**Brown adipose tissue lipids in mice on a high-MUFA versus a low-fat diet at room temperature**

Mice housed at room temperature with free access to food were fed either a low-fat diet or a diet rich in monounsaturated fatty acids (MUFA, mainly oleate-type chains), and their interscapular brown fat was profiled by untargeted LC-MS/MS lipidomics. Brown adipose tissue burns stored fat for heat and keeps it in triglyceride droplets, so its lipid composition partly mirrors dietary fat. The high-MUFA diet is the test group and the low-fat diet the reference.

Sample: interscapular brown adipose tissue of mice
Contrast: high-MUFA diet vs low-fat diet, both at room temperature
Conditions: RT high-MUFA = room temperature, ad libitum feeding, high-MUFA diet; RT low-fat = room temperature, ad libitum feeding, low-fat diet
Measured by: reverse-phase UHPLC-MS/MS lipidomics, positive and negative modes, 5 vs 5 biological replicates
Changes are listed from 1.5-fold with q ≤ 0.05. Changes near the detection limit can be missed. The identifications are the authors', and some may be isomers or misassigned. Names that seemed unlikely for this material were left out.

Of 252 compounds tested, 14 were higher and 10 lower in “RT high-MUFA” than in “RT low-fat”.

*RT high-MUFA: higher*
TG 18:1_18:1_20:1 [4.6x, 5/5 agree]
TG 16:0_18:1_20:1 [2.8x, 5/5 agree]
TG 18:1_18:1_18:2 [2.8x, 5/5 agree]
TG 17:0_18:1_18:1 [2.7x, 5/5 agree]
TG 18:1_18:2_20:1 [2.6x, 5/5 agree]
TG 18:1_18:1_22:6 [2.4x, 5/5 agree]
TG 18:0_18:1_18:2 [2.4x, 5/5 agree]
TG 18:1_18:2_18:2 [2.4x, 5/5 agree]
TG 16:0_18:1_18:1 [2.3x, 5/5 agree]
TG 16:0_18:1_22:6 [2.2x, 5/5 agree]
TG 18:1_18:2_22:6 [2.1x, 5/5 agree]
TG 18:1_18:2_20:4 [1.9x, 5/5 agree]
TG 18:1_18:2_18:3 [1.7x, 5/5 agree]
CL 18:1_18:1_18:1_18:2 [1.6x, 5/5 agree]

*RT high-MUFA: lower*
DG 16:1_18:3 [2.9x, 5/5 agree]
PC 36:6 [2.8x, 5/5 agree]
DG 16:1_18:2 [2.1x, 5/5 agree]
LPE 16:1 [1.6x, 5/5 agree]
FA 16:1 [1.6x, 5/5 agree]
PE 16:0_16:1 [1.6x, 5/5 agree]
PC 16:0_16:1 [1.6x, 5/5 agree]
LPC 16:1 [1.6x, 5/5 agree]
CL 18:2_18:2_18:2_18:3 [1.6x, 5/5 agree]
PC 16:1_18:2 [1.5x, 5/5 agree]

Triglycerides carrying oleate (18:1), several also with eicosenoate (20:1), dominate the species that are higher on the high-MUFA diet. Most of the lower species carry palmitoleate (16:1), including diglycerides, PC, PE, lysophospholipids and free FA 16:1. Palmitoleate is largely a product of de novo lipogenesis, which a low-fat, carbohydrate-rich diet favours.